== Metabolites identified in black poplar (Populus nigra) leaves with and without Cladosporium endophyte and gypsy moth feeding ==

Young black poplar trees had some of their leaves sprayed either with spores of the endophytic fungus Cladosporium cladosporioides or with a spore-free solution. Fifteen days later, half of the trees in each group had those leaves fed on for 48 hours by larvae of the generalist caterpillar Lymantria dispar (spongy or gypsy moth). The leaves were then freeze-dried, extracted in methanol and analysed by reversed-phase liquid chromatography-mass spectrometry. Salicinoids are phenolic glycosides characteristic of poplars and willows that deter many generalist herbivores.

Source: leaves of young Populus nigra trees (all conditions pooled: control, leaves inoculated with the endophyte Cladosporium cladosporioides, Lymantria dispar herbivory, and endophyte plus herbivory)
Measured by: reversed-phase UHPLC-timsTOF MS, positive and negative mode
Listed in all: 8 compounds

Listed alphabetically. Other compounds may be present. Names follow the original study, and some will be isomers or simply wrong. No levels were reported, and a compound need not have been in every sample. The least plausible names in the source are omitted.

2'-Acetylsalicortin
Salicin
Salireposide
Stachydrine
trans-Cinnamoyl-beta-D-glucoside
Tremulacin
Trichocarposide
Tryptophan

Most of the identified compounds are salicinoids, namely salicin, tremulacin, 2'-acetylsalicortin, trichocarposide and salireposide, the phenolic glycosides typical of poplar leaves. Stachydrine, a proline betaine, was also found in cultured mycelium of the fungus and is attributed by the study to the endophyte. Because this list pools all treatments, it does not show which compounds occur in inoculated or uninoculated leaves.